12-Hydroxystearic acid

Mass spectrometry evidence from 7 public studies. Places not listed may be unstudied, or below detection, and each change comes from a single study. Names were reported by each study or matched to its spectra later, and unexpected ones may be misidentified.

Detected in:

feces (Homo sapiens): 2 studies
blood plasma (Homo sapiens): 2 studies
feces (Mus musculus): 2 studies
colon (Homo sapiens): 1 study

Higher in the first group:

human feces | inflammatory bowel disease vs healthy controls | 2.2× (n=43)